## Metabolites in hindguts of honey bee workers colonized with a defined core gut community

Newly emerged worker bees (Apis mellifera carnica) raised without gut bacteria were fed a defined community, BeeCom. It holds 11 strains from the core bee gut genera Gilliamella, Snodgrassella, Bombilactobacillus, Lactobacillus and Bifidobacterium. After a week on sucrose and sterilized pollen, an overnight fast and an olfactory learning test, hindguts were dissected and small polar metabolites were profiled by GC-MS after methoximation and silylation.

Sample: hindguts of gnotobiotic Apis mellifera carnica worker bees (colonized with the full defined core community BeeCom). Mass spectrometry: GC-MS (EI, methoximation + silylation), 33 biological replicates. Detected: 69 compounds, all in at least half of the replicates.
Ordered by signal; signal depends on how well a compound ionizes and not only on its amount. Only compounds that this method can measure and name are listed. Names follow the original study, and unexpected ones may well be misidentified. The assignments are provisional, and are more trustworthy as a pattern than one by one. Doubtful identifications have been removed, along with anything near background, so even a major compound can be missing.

| Rank | Molecule | Detected in |
| --- | --- | --- |
| 1 | Proline | 33/33 |
| 2 | Uric acid | 33/33 |
| 3 | Pyroglutamic acid | 33/33 |
| 4 | Glucose | 33/33 |
| 5 | Putrescine | 33/33 |
| 6 | Succinic acid | 33/33 |
| 7 | Lysine | 33/33 |
| 8 | Valine | 33/33 |
| 9 | Alanine | 33/33 |
| 10 | Glycine | 33/33 |
| 11 | Fructose | 33/33 |
| 12 | Glutamine | 33/33 |
| 13 | Histidine | 33/33 |
| 14 | GABA | 33/33 |
| 15 | 3-Hydroxyisobutyric acid | 33/33 |
| 16 | Ornithine | 33/33 |
| 17 | Isoleucine | 33/33 |
| 18 | Serine | 33/33 |
| 19 | Glutamic acid | 33/33 |
| 20 | Tyrosine | 33/33 |
| 21 | Cadaverine | 33/33 |
| 22 | Desaminotyrosine | 33/33 |
| 23 | Threitol | 33/33 |
| 24 | Thymine | 33/33 |
| 25 | 2-Hydroxyisocaproic acid | 33/33 |
| 26 | 4-Hydroxybenzoic acid | 33/33 |
| 27 | Phenylalanine | 33/33 |
| 28 | Adenosine | 33/33 |
| 29 | 2-Hydroxyglutaric acid | 33/33 |
| 30 | Arabinose (tentative) | 33/33 |
| 31 | beta-Alanine | 33/33 |
| 32 | Tryptophan | 33/33 |
| 33 | Threonine | 33/33 |
| 34 | Aspartic acid | 33/33 |
| 35 | Benzoic acid | 33/33 |
| 36 | Anthranilic acid | 33/33 |
| 37 | Xylose | 33/33 |
| 38 | Phenyllactic acid | 33/33 |
| 39 | 3-Hydroxy-3-methylglutaric acid | 33/33 |
| 40 | Glutaric acid | 33/33 |
| 41 | myo-Inositol | 33/33 |
| 42 | Methionine sulfoxide | 33/33 |
| 43 | Malic acid | 33/33 |
| 44 | Hypoxanthine | 33/33 |
| 45 | Kynurenine | 33/33 |
| 46 | Gluconolactone | 33/33 |
| 47 | 4-Hydroxyphenyllactic acid | 33/33 |
| 48 | Glycerol 2-phosphate | 33/33 |
| 49 | Glyceric acid | 25/33 |
| 50 | Citric acid | 33/33 |
| 51 | Kynurenic acid | 33/33 |
| 52 | Sorbitol | 33/33 |
| 53 | Indolelactic acid | 33/33 |
| 54 | Methionine | 33/33 |
| 55 | Phosphoethanolamine | 33/33 |
| 56 | Ribitol | 32/33 |
| 57 | Adenine | 33/33 |
| 58 | Protocatechuic acid | 33/33 |
| 59 | 2-Oxoglutaric acid | 30/33 |
| 60 | Uridine | 33/33 |
| 61 | Pseudouridine | 33/33 |
| 62 | Uracil | 33/33 |
| 63 | Cysteine | 33/33 |
| 64 | Inosine | 33/33 |
| 65 | Asparagine | 30/33 |
| 66 | Tyramine | 33/33 |
| 67 | Dihydrouracil | 33/33 |
| 68 | Xanthine | 33/33 |
| 69 | Maltose (tentative) | 33/33 |

Proline leads the list, ahead of uric acid, pyroglutamic acid and glucose. Several products typical of bacterial fermentation and amino acid breakdown rank fairly high, among them succinic acid, putrescine, cadaverine, GABA and desaminotyrosine.